Title: PC 40:4

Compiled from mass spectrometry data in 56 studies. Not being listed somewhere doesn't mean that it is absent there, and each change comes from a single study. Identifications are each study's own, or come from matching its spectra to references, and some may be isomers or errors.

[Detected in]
- blood plasma (Homo sapiens): 9 studies
- blood serum (Homo sapiens): 7 studies
- liver (Mus musculus): 5 studies
- heart (Mus musculus): 3 studies
- blood plasma (Macaca mulatta with Plasmodium knowlesi): 2 studies
- peripheral blood mononuclear cells (Homo sapiens): 1 study
- blood (Homo sapiens): 1 study
- Huh7 cells (Homo sapiens): 1 study
- HL-60 cells (Homo sapiens): 1 study
- iPSC-derived neural cells (Homo sapiens): 1 study
- skeletal muscle (Homo sapiens): 1 study
- heart left ventricle (Homo sapiens): 1 study
- neuroblastoma PDX-derived organoid cells (Homo sapiens): 1 study
- A549 cells (Homo sapiens): 1 study
- HEK293 cells (Homo sapiens): 1 study
- HepG2 cells (Homo sapiens): 1 study
- THP-1 macrophages (Homo sapiens): 1 study
- esophageal squamous cell carcinoma cells (Homo sapiens): 1 study
- corpus callosum (Homo sapiens): 1 study
- colon (Macaca fascicularis): 1 study
- blood plasma (Macaca fascicularis with Plasmodium knowlesi): 1 study
- bone marrow plasma (Macaca fascicularis with Plasmodium knowlesi): 1 study
- blood plasma (Macaca mulatta with Plasmodium coatneyi): 1 study
- bone marrow plasma (Macaca mulatta with Plasmodium knowlesi): 1 study
- gastrocnemius muscle (Mus musculus): 1 study
- BV-2 cells (Mus musculus): 1 study
- C2C12 cells (Mus musculus): 1 study
- hepatocytes (Mus musculus): 1 study
- brain (Mus musculus): 1 study
- stomach (Mus musculus): 1 study
- CD8-positive T cells (Mus musculus): 1 study
- brown adipose tissue (Mus musculus): 1 study
- cerebral cortex (Mus musculus): 1 study
- alveolar macrophages (Mus musculus): 1 study
- ovary (Mytilus edulis): 1 study
- testis (Mytilus edulis): 1 study
- skeletal muscle satellite cells (Ovis aries): 1 study
- blood plasma (Rattus norvegicus): 1 study

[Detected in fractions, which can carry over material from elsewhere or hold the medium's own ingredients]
- bone marrow, blood plasma (Macaca mulatta with Plasmodium knowlesi): 1 study
- hepatocytes, lipid droplets (Mus musculus): 1 study

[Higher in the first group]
- 6-month convalescence vs acute COVID-19, in EDTA blood plasma of adults: 1.6x (n=117)
- hepatocyte PGC-1α4 overexpression vs Alb-Cre control, males on MASLD diet, in liver of male mice fed a high-fat, high-fructose, cholesterol-rich diet: 1.7x (n=11)

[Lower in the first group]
- 96 h after activation vs naive (0 h), in splenic CD8+ T cells from 8-week-old C57BL/6J mice, cultured in vitro: 2.2x (n=3)
- fasted 14 h vs fed, ATGL knockout, in lipid droplets isolated from hepatocytes of male C57BL/6 mice: 2.4x (n=3)